== Trifolin ==

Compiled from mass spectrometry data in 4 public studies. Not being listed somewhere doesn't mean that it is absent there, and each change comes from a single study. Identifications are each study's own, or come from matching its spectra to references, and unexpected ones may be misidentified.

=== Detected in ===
- leaf (Bougainvillea spectabilis) [1 study]
- leaf (Knautia arvensis) [1 study]
- leaf (Populus deltoides) [1 study]
- phloem (Populus deltoides) [1 study]
- cane (Vitis vinifera) [1 study]